**Endogenous metabolites and exposure markers in pooled human plasma by positive-mode LC-HRMS**

Pooled human plasma from a blood bank was extracted with cold methanol to precipitate proteins. The extracts were analysed by reverse-phase UPLC coupled to a high-resolution QTOF mass spectrometer in positive ionisation mode. These were the unspiked aliquots of a study benchmarking peak-picking software and a suspect-screening tool for detecting trace xenobiotics in blood. Annotations came from matching mass, predicted or measured retention time and isotope pattern, and were checked against MS/MS spectra.

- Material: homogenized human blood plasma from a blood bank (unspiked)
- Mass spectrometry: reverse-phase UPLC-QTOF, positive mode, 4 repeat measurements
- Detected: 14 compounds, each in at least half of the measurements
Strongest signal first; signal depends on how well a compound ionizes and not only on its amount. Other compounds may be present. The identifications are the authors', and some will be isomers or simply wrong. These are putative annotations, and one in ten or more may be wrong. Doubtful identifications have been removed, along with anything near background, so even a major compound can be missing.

1. Tryptophan
2. Caffeine
3. Paraxanthine
4. Arachidonic acid
5. Cortisol
6. Docosahexaenoic acid
7. Cotinine
8. Piperine
9. Acetaminophen
10. 3-Hydroxycotinine
11. Cortisone
12. Testosterone
13. Progesterone
14. alpha-Tocopherol

Tryptophan leads the list, followed by caffeine and its metabolite paraxanthine. The nicotine metabolites cotinine and 3-hydroxycotinine point to tobacco exposure among the donors. Piperine from black pepper and the painkiller acetaminophen also appear. Endogenous steroids are detected as well, with cortisol and cortisone more intense than testosterone and progesterone.